# TG 55:2

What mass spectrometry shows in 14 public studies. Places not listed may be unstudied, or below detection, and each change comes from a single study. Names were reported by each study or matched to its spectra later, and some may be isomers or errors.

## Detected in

  whole body (Anopheles coluzzii with Plasmodium falciparum): 1 study
  young adult (Caenorhabditis elegans): 1 study
  adult (Caenorhabditis elegans): 1 study
  kidney marrow (Danio rerio): 1 study
  Huh7 cells (Homo sapiens): 1 study
  skeletal muscle (Homo sapiens): 1 study
  heart left ventricle (Homo sapiens): 1 study
  urine (Homo sapiens): 1 study
  breast milk (Homo sapiens): 1 study
  blood serum (Homo sapiens): 1 study
  blood plasma (Homo sapiens): 1 study
  esophageal squamous cell carcinoma cells (Homo sapiens): 1 study
  OVCAR-8 cells (Homo sapiens): 1 study
  monocyte-derived macrophages (Homo sapiens with Mycobacterium tuberculosis): 1 study

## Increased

  MMD re-expression vs empty vector, both in MMD knockout [human OVCAR-8 ovarian carcinoma cells]: 1.6× (n=3)

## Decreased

  MMD knockout (empty vector) vs non-targeting control [human OVCAR-8 ovarian carcinoma cells]: 2.2× (n=3)